## PG 16:0_18:0

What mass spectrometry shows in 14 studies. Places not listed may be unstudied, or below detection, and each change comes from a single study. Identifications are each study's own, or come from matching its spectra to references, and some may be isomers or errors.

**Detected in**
- heart (Mus musculus) | 2 studies
- HEK293T cells (Homo sapiens) | 1 study
- HEC-1-B cells (Homo sapiens) | 1 study
- N/TERT-1 cells (Homo sapiens) | 1 study
- lung (Homo sapiens) | 1 study
- BV-2 cells (Mus musculus) | 1 study
- skin wound (Mus musculus) | 1 study
- skin (Mus musculus) | 1 study
- kidney (Mus musculus) | 1 study
- cultured cells (Mycobacterium smegmatis) | 1 study
- cultured cells (Mycolicibacterium smegmatis) | 1 study
- blubber (Tursiops truncatus) | 1 study
- berry (Vitis vinifera) | 1 study